**TG 18:1_36:6**

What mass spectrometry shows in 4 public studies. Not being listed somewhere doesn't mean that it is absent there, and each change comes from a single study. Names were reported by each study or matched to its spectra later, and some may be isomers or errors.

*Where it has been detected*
  blood serum (Homo sapiens); 1 study
  blood plasma (Homo sapiens); 1 study
  breast cancer cell lines (Homo sapiens); 1 study
  EO771 cells (Mus musculus); 1 study

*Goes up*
  EDTA blood plasma of adults | 6 months after COVID-19 hospitalization vs healthy controls | 1.6x (n=28)
  mouse EO771 breast cancer cells | palmitoleic acid (5 µM, 2 days) vs DMSO | 8.4x (n=3)